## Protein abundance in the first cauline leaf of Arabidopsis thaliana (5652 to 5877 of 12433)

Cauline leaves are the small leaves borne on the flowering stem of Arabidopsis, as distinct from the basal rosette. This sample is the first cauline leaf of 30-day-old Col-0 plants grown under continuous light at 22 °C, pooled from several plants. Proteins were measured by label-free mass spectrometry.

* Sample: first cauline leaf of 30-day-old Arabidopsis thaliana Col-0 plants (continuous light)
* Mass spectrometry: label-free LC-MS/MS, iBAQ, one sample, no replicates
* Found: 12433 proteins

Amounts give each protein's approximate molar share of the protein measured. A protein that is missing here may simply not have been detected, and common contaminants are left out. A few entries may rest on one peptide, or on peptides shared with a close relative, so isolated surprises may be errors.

XCP1 (Cysteine protease XCP1): 6.6 ppm; At1g10380 (non-specific serine/threonine protein kinase): 6.6 ppm; FKGP (Bifunctional fucokinase/GDP-fucose pyrophosphorylase): 6.6 ppm; CYP72A15 (Cytochrome P450 72A15): 6.6 ppm; IWS1 (Protein IWS1 homolog 1): 6.6 ppm; CKS2 (Cyclin-dependent kinases regulatory subunit 2): 6.6 ppm; NSL1 (MACPF domain-containing protein NSL1): 6.6 ppm; WLIN2A (LIM domain-containing protein WLIM2a): 6.6 ppm; ABC4 (2-carboxy-1,4-naphthoquinone phytyltransferase, chloroplastic): 6.6 ppm; ACD11 (Accelerated cell death 11): 6.6 ppm; BSH (Chromatin structure-remodeling complex protein BSH): 6.6 ppm.
LIS (U4/U6 small nuclear ribonucleoprotein PRP4-like protein): 6.6 ppm; AGD2 (Probable aldo-keto reductase 2): 6.6 ppm; EIF(ISO)4G2 (Eukaryotic translation initiation factor isoform 4G-2): 6.6 ppm; At5g20200 (Nucleoporin-like protein): 6.6 ppm; ATJ16 (Chaperone protein dnaJ 16): 6.6 ppm; ndhL (NAD(P)H-quinone oxidoreductase subunit L, chloroplastic): 6.6 ppm; At2g19680 (Copia-like retroelement pol polyprotein): 6.6 ppm; SWEET17 (Bidirectional sugar transporter SWEET17): 6.5 ppm; UGE3 (Bifunctional UDP-glucose 4-epimerase and UDP-xylose 4-epimerase 3): 6.5 ppm; CPK8 (Calcium-dependent protein kinase 8): 6.5 ppm; MAG5 (Protein transport protein SEC16A homolog): 6.5 ppm.
At5g42720 (Beta-1,3-glucanase-like protein): 6.5 ppm; EML3 (Protein EMSY-LIKE 3): 6.5 ppm; FATA (Oleoyl-acyl carrier protein thioesterase 1, chloroplastic): 6.5 ppm; PKL (CHD3-type chromatin-remodeling factor PICKLE): 6.5 ppm; TET7 (Tetraspanin-7): 6.5 ppm; STP13 (Sugar transport protein 13): 6.5 ppm; AIP1-1 (Actin-interacting protein 1-1): 6.5 ppm; At2g27500 (Glucan endo-1,3-beta-glucosidase 14): 6.5 ppm; EXO1 (Exonuclease 1): 6.5 ppm; PTI13 (PTI1-like tyrosine-protein kinase 3): 6.5 ppm; At1g73090 (Uncharacterized protein At1g73090): 6.5 ppm.
At4g30750 (AT4g30750/T10C21_100): 6.5 ppm; UGT76C1 (UDP-glycosyltransferase 76C1): 6.5 ppm; PRS1 (Ribose-phosphate pyrophosphokinase 1, chloroplastic): 6.5 ppm; TIM14-2 (Mitochondrial import inner membrane translocase subunit TIM14-2): 6.5 ppm; NAA20 (N-terminal acetyltransferase B complex catalytic subunit NAA20): 6.5 ppm; At1g59960 (NADP-dependent oxidoreductase domain-containing protein): 6.5 ppm; TOM1 (Tobamovirus multiplication protein 1): 6.5 ppm; RER1B (Protein RER1B): 6.5 ppm; At5g24810 (ABC1 family protein): 6.5 ppm; At1g64880 (S5 DRBM domain-containing protein): 6.4 ppm; CESA6 (Cellulose synthase A catalytic subunit 6 [UDP-forming]): 6.4 ppm.
At1g55840 (At1g55840/F14J16_2): 6.4 ppm; PME34 (Probable pectinesterase/pectinesterase inhibitor 34): 6.4 ppm; AOX1C (Ubiquinol oxidase 1c, mitochondrial): 6.4 ppm; At3g20920 (Translocation protein SEC62): 6.4 ppm; UPL3 (E3 ubiquitin-protein ligase UPL3): 6.4 ppm; AHP3 (Histidine-containing phosphotransfer protein 3): 6.4 ppm; B''DELTA (Probable serine/threonine protein phosphatase 2A regulatory subunit B''delta): 6.4 ppm; PRP40A (Pre-mRNA-processing protein 40A): 6.4 ppm; CASP (Protein CASP): 6.4 ppm; PGPP1 (Phosphatidylglycerophosphate phosphatase 1, chloroplastic/mitochondrial): 6.4 ppm; At4g31210 (DNA topoisomerase): 6.4 ppm.
SCO2 (Protein disulfide-isomerase SCO2): 6.4 ppm; KTI12 (Protein KTI12 homolog): 6.4 ppm; ECA2 (Calcium-transporting ATPase 2, endoplasmic reticulum-type): 6.4 ppm; AT5G44000 (GST C-terminal domain-containing protein): 6.4 ppm; At5g41770 (Crooked neck protein, putative / cell cycle protein): 6.4 ppm; SAP11 (Zinc finger AN1 and C2H2 domain-containing stress-associated protein 11): 6.4 ppm; At5g57120 (Srp40 C-terminal domain-containing protein): 6.4 ppm; LAF3 (Protein LONG AFTER FAR-RED 3): 6.4 ppm; RPL3B (Large ribosomal subunit protein uL3m): 6.4 ppm; DTX44 (Protein DETOXIFICATION 44, chloroplastic): 6.4 ppm; APUM6 (Pumilio homolog 6, chloroplastic): 6.4 ppm.
GG1 (Guanine nucleotide-binding protein subunit gamma 1): 6.4 ppm; At3g01800 (Ribosome-recycling factor, chloroplastic): 6.4 ppm; UGT73B4 (UDP-glycosyltransferase 73B4): 6.3 ppm; AT3G56750: 6.3 ppm; MAK3 (N-alpha-acetyltransferase MAK3): 6.3 ppm; UPF3 (Regulator of nonsense transcripts UPF3): 6.3 ppm; At4g31810 (Small ribosomal subunit protein mS47): 6.3 ppm; SNL2 (Paired amphipathic helix protein Sin3-like 2): 6.3 ppm; At4g05150 (Uncharacterized protein AT4g05150): 6.3 ppm; At4g40050 (Signal transducer, putative (DUF3550/UPF0682)): 6.3 ppm; IREH1 (Probable serine/threonine protein kinase IREH1): 6.3 ppm.
At1g16000 (GAG1At protein): 6.3 ppm; UBC32 (Ubiquitin-conjugating enzyme E2 32): 6.3 ppm; DRT111 (DNA-damage-repair/toleration protein 111): 6.3 ppm; NOI4 (Protein NOI4): 6.3 ppm; At1g43910 (AAA-ATPase At1g43910): 6.3 ppm; SRL1 (Pre-mRNA splicing factor SR-like 1): 6.3 ppm; BIG1 (Brefeldin A-inhibited guanine nucleotide-exchange protein 1): 6.3 ppm; CPK6 (Calcium-dependent protein kinase 6): 6.3 ppm; GRIP (Protein GRIP): 6.3 ppm; PEX11A (Peroxisomal membrane protein 11A): 6.3 ppm; At3g19870 (AP-5 complex subunit beta-like protein): 6.3 ppm.
RPL31B (Large ribosomal subunit protein eL31y): 6.3 ppm; SMD3A (Small nuclear ribonucleoprotein SmD3a): 6.3 ppm; LAC17 (Laccase-17): 6.3 ppm; U2B'' (U2 small nuclear ribonucleoprotein B''): 6.3 ppm; B1L (Protein BYPASS1-LIKE): 6.3 ppm; SAC5 (Phosphoinositide phosphatase SAC5): 6.3 ppm; ATMAP4K: 6.2 ppm; CIPK25 (CBL-interacting serine/threonine-protein kinase 25): 6.2 ppm; At1g35340 (ATP-dependent protease La (LON) domain protein): 6.2 ppm; MEBL (Membrane protein of ER body-like protein): 6.2 ppm; AE7 (Protein AE7): 6.2 ppm.
At1g73240 (Nucleoporin protein Ndc1-Nup protein): 6.2 ppm; SIA1 (Sialyltransferase-like protein 1): 6.2 ppm; COPT1 (Copper transporter 1): 6.2 ppm; CBSX6 (CBS domain-containing protein CBSX6): 6.2 ppm; At1g53440 (Probable LRR receptor-like serine/threonine-protein kinase At1g53440): 6.2 ppm; RIBF2 (FAD synthetase 2, chloroplastic): 6.2 ppm; MTP12 (Metal tolerance protein 12): 6.2 ppm; PYL8 (Abscisic acid receptor PYL8): 6.2 ppm; At2g44130 (F-box/kelch-repeat protein At2g44130): 6.2 ppm; RIN4 (RPM1-interacting protein 4): 6.2 ppm; HSP21.7 (21.7 kDa class VI heat shock protein): 6.2 ppm.
At1g60080 (Ribosomal RNA-processing protein 43): 6.2 ppm; VTE5 (Phytol kinase 1, chloroplastic): 6.2 ppm; At5g45670 (GDSL esterase/lipase At5g45670): 6.2 ppm; XI-2 (Myosin-6): 6.2 ppm; CGL160 (Protein CONSERVED ONLY IN THE GREEN LINEAGE 160, chloroplastic): 6.2 ppm; CLPX3 (CLP protease regulatory subunit CLPX3, mitochondrial): 6.2 ppm; UBC14 (Ubiquitin-conjugating enzyme E2 14): 6.2 ppm; LKR/SDH (Alpha-aminoadipic semialdehyde synthase): 6.2 ppm; At3g19120 (AT3g19120/MVI11_3): 6.2 ppm; At2g36480 (Uncharacterized protein At2g36480): 6.2 ppm; TBL41 (Protein trichome birefringence-like 41): 6.2 ppm.
IPS2 (Inositol-3-phosphate synthase isozyme 2): 6.2 ppm; HAB1 (Protein phosphatase 2C 16): 6.2 ppm; At3g23450 (Uncharacterized protein At3g23450): 6.1 ppm; WRKY4 (Probable WRKY transcription factor 4): 6.1 ppm; RRP41L (Exosome complex component RRP41-like): 6.1 ppm; PCMP-H38 (Pentatricopeptide repeat-containing protein At5g48910): 6.1 ppm; VHA-B3 (V-type proton ATPase subunit B3): 6.1 ppm; RH50 (DEAD-box ATP-dependent RNA helicase 50): 6.1 ppm; At2g37680 (Glucose-induced degradation-like protein): 6.1 ppm; At1g14340 ((thale cress) hypothetical protein): 6.1 ppm; At2g39710 (Uncharacterized protein At2g39710): 6.1 ppm.
GFT1 (GDP-fucose transporter 1): 6.1 ppm; XTH9 (Xyloglucan endotransglucosylase/hydrolase protein 9): 6.1 ppm; At1g18180 (3-oxo-5-alpha-steroid 4-dehydrogenase (DUF1295)): 6.1 ppm; STP4 (Sugar transport protein 4): 6.1 ppm; At5g52180 (Dbj|BAA83359.1): 6.1 ppm; RPT4B (26S proteasome regulatory subunit S10B homolog B): 6.1 ppm; MSRA3 (Peptide methionine sulfoxide reductase A3): 6.1 ppm; AKR4C11 (Aldo-keto reductase family 4 member C11): 6.1 ppm; emb1273: 6.1 ppm; At2g36430 ((thale cress) hypothetical protein): 6.1 ppm; CIPK23 (CBL-interacting serine/threonine-protein kinase 23): 6.1 ppm.
At5g08270 (C5orf35): 6.1 ppm; PPA1 (Soluble inorganic pyrophosphatase 1): 6.1 ppm; TOM2AH1 (Tetraspanin-20): 6.1 ppm; FUT12 (Putative fucosyltransferase-like protein): 6.1 ppm; SDH3-1: 6.1 ppm; At1g30440 (BTB/POZ domain-containing protein At1g30440): 6.1 ppm; VPS24-1 (Vacuolar protein sorting-associated protein 24 homolog 1): 6.1 ppm; At3g29635 (Anthocyanin acyltransferase-like protein): 6.1 ppm; At3g25700 (Eukaryotic aspartyl protease family protein): 6.1 ppm; At5g49930 (Uncharacterized protein At5g49930): 6 ppm; At5g58410 (E3 ubiquitin-protein ligase listerin): 6 ppm.
CKB1 (Casein kinase II subunit beta-1): 6 ppm; ATEXO70E1: 6 ppm; At3g27050 (AT3g27050/MOJ10_14): 6 ppm; At1g71180 (Probable 3-hydroxyisobutyrate dehydrogenase-like 3, mitochondrial): 6 ppm; At3g20800 (Cell differentiation protein RCD1 homolog): 6 ppm; UTR6 (CMP-sialic acid transporter 3): 6 ppm; AT5G39600: 6 ppm; EEN (Protein EIN6 ENHANCER): 6 ppm; At2g31725 ((thale cress) hypothetical protein): 6 ppm; IDD5 (Protein indeterminate-domain 5, chloroplastic): 6 ppm; TBL2 (Protein trichome birefringence-like 2): 6 ppm.
NSRA (Nuclear speckle RNA-binding protein A): 6 ppm; At5g20970 (HSP20-like chaperones superfamily protein): 6 ppm; RUS1 (Protein root UVB sensitive 1, chloroplastic): 6 ppm; At4g18230 (UDP-N-acetylglucosamine transferase subunit ALG14): 6 ppm; IQM1 (IQ domain-containing protein IQM1): 6 ppm; RS40 (Serine/arginine-rich splicing factor RS40): 6 ppm; DOF5.4 (Dof zinc finger protein DOF5.4): 6 ppm; At1g27290 (AT1G27290 protein): 6 ppm; At1g36320 (Uncharacterized protein): 6 ppm; VTI12 (Vesicle transport v-SNARE 12): 6 ppm; At5g11700 (Uncharacterized protein At5g11700): 6 ppm.
At1g56220 (Dormancy-associated protein homolog 3): 6 ppm; At3g56820 (AT3g56820/T8M16_150): 6 ppm; At2g25355 (Ribosomal RNA-processing protein 40): 5.9 ppm; NAP1 (Protein NAP1): 5.9 ppm; At4g01037 (Protein WHAT'S THIS FACTOR 1 homolog, chloroplastic): 5.9 ppm; At2g45630 (Putative glycerate dehydrogenase): 5.9 ppm; ECT4 (YTH domain-containing protein ECT4): 5.9 ppm; ARL2 (ADP-ribosylation factor-like protein 2): 5.9 ppm; TPR1 (Topless-related protein 1): 5.9 ppm; At5g56850 (Uncharacterized protein): 5.9 ppm; XYLT (Beta-1,2-xylosyltransferase): 5.9 ppm.
At2g41380 ((thale cress) hypothetical protein): 5.9 ppm; YSL1 (Metal-nicotianamine transporter YSL1): 5.9 ppm; At2g35736 (Uncharacterized protein): 5.9 ppm; At1g06840 (Probable LRR receptor-like serine/threonine-protein kinase At1g06840): 5.9 ppm; AT5G38600: 5.9 ppm; TPS11 (Probable alpha,alpha-trehalose-phosphate synthase [UDP-forming] 11): 5.9 ppm; MON1 (Vacuolar fusion protein MON1 homolog): 5.9 ppm; RPP5 (Disease resistance protein RPP5): 5.9 ppm; SCE1 (SUMO-conjugating enzyme SCE1): 5.9 ppm; MTERF4 (Transcription termination factor MTERF4, chloroplastic): 5.9 ppm; At4g15520 (tRNA/rRNA methyltransferase SpoU type domain-containing protein): 5.9 ppm.
LAMP1 (Probable glutamate carboxypeptidase LAMP1): 5.9 ppm; RBCX2 (Chaperonin-like RbcX protein 2, chloroplastic): 5.9 ppm; At2g39725 ((thale cress) hypothetical protein): 5.9 ppm; JMJ21 (Lysine-specific demethylase JMJ21): 5.9 ppm; At1g05320 (Uncharacterized protein At1g05320): 5.9 ppm; KTI6 (Kunitz trypsin inhibitor 6): 5.8 ppm; At5g06220 (Uncharacterized protein At5g06220): 5.8 ppm; At2g46080 ((thale cress) hypothetical protein): 5.8 ppm; At5g46620 ((thale cress) hypothetical protein): 5.8 ppm; TIM22-3 (Mitochondrial import inner membrane translocase subunit TIM22-3): 5.8 ppm; At5g22860 (AT5G22860 protein): 5.8 ppm.
NFD5 (Small ribosomal subunit protein mS77 (rPPR2)): 5.8 ppm; RPI2 (Probable ribose-5-phosphate isomerase 2): 5.8 ppm; VPS3 (Vacuolar sorting protein 3): 5.8 ppm; REIL1 (Cytoplasmic 60S subunit biogenesis factor REI1 homolog 1): 5.8 ppm; NOA1 (NO-associated protein 1, chloroplastic/mitochondrial): 5.8 ppm; ABCD1 (ABC transporter D family member 1): 5.8 ppm; RFC4 (Replication factor C subunit 4): 5.8 ppm; At3g21290 ((thale cress) hypothetical protein): 5.8 ppm; At4g37310 (Cytochrome P450 like protein): 5.8 ppm; At2g17540 (At2g17540): 5.8 ppm; RBP47A (Polyadenylate-binding protein RBP47A): 5.8 ppm.
ADF4 (Actin-depolymerizing factor 4): 5.8 ppm; At2g22795 (Uncharacterized protein): 5.8 ppm; ATTI2 (Defensin-like protein 193): 5.8 ppm; At3g09890 ((thale cress) hypothetical protein): 5.8 ppm; At4g09580 (Uncharacterized membrane protein At4g09580): 5.8 ppm; B3GALT14 (Probable beta-1,3-galactosyltransferase 14): 5.8 ppm.